## Cer 18:2;O2/24:1

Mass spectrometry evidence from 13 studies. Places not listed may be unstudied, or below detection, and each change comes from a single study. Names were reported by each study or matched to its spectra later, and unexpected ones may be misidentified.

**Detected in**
- blood serum (Homo sapiens)  3 studies
- heart (Mus musculus)  2 studies
- Ramos cells (Homo sapiens)  1 study
- OVCAR-8 cells (Homo sapiens)  1 study
- 786-O cells (Homo sapiens)  1 study
- cancer-associated adipocytes (Mus musculus)  1 study
- skin (Mus musculus)  1 study
- C2C12 cells (Mus musculus)  1 study
- milk (Mus musculus)  1 study
- liver (Mus musculus)  1 study
- retina (Mus musculus)  1 study

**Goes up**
- human Ramos Burkitt lymphoma cells | BCR knockout vs wild type, both with oligomycin (1 µM overnight) | 1.5x (n=4)